# 3a,6b,7a,12a-Tetrahydroxy-5b-cholanoic acid

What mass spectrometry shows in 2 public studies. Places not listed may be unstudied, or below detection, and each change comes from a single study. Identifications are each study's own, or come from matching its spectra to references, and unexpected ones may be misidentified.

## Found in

* blood serum (Mus musculus) [2 studies]

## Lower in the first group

* Huaganjian extract 1.0 g/kg (2 weeks) vs water, both on a 0.1% DDC diet, in blood serum of male C57BL/6J mice with DDC diet-induced cholestatic liver fibrosis: 3× (n=6)
* intratracheal LPS (8 h) vs saline, in serum of male C57BL/6 mice: 9.4× (n=5)